Title: Metabolites in Arabidopsis thaliana seedlings after 45 °C heat with and without a 38 °C priming step

Whole 11-day-old Arabidopsis thaliana Col-0 seedlings grown on agar plates were exposed to 45 °C for 5 h, either directly or after a 1.5 h priming treatment at 38 °C followed by 2 h at 22 °C. A mild prior heat exposure is known to raise plants' tolerance of a later, more severe heat stress. Central metabolites, with identities confirmed against authentic standards, were measured by HILIC LC-MS.

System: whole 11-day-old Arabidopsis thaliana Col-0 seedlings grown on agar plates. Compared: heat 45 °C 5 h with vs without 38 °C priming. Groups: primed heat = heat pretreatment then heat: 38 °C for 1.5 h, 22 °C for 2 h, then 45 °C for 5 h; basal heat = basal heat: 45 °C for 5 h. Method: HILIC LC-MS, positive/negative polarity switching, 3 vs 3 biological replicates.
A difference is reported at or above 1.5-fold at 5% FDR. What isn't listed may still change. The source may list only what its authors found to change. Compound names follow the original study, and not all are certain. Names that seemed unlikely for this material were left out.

Of 41 compounds compared, 1 was higher and 1 lower in “primed heat” than in “basal heat”.

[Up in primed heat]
Raffinose: 6.9x, 3/3 agree, q=0.0004.

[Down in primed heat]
GMP: 8.5x, 3/3 agree, q=0.006.

Raffinose was higher and guanosine monophosphate lower in the primed than in the unprimed heat-stressed seedlings.